== HexCer 18:1;O2/22:0;O ==

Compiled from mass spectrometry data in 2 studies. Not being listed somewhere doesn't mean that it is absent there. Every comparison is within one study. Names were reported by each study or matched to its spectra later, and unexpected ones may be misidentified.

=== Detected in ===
* cerebral cortex (Homo sapiens)	1 study
* brain (Mus musculus)	1 study
* hippocampus (Mus musculus)	1 study